## 1-O-Feruloyl-beta-D-glucose

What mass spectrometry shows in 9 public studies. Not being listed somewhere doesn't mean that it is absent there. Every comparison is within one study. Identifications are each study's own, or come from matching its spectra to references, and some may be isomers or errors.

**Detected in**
shoot apical meristem (Carica papaya): 1 study
leaf (Ginkgo biloba): 1 study
leaf (Kandelia obovata): 1 study
bud (Lycium barbarum): 1 study
leaf (Nicotiana tabacum): 1 study
leaf (Osmanthus fragrans): 1 study
leaf (Populus deltoides): 1 study
phloem (Populus deltoides): 1 study
callus (Rhododendron bailiense): 1 study
berry (Ribes nigrum): 1 study

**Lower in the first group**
light (14 h light/10 h dark, 40 days) vs continuous darkness, in seedling-derived callus of Rhododendron bailiense: 2.7-fold (n=6)

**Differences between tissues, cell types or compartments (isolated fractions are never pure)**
phloem vs leaf, untreated trees, in Populus deltoides: 3.2-fold higher (n=3)